Hex3Cer 18:1;O2/16:0

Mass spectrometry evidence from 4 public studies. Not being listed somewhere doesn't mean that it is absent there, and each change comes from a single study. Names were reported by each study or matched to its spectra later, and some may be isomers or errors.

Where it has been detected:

colorectal tumor (Homo sapiens) [1 study]
blood plasma (Homo sapiens) [1 study]
blood serum (Homo sapiens) [1 study]

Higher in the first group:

community-acquired pneumonia vs non-pneumonia controls [blood plasma of hospitalized adult patients]: 2.5-fold (n=97)